## PC O-16:0_22:5

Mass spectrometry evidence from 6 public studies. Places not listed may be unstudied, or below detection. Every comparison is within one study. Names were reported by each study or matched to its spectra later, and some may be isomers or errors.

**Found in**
  blood plasma (Homo sapiens): 2 studies
  HEK293T cells (Homo sapiens): 1 study
  gastrocnemius muscle (Mus musculus): 1 study
  C2C12 cells (Mus musculus): 1 study
  kidney (Mus musculus): 1 study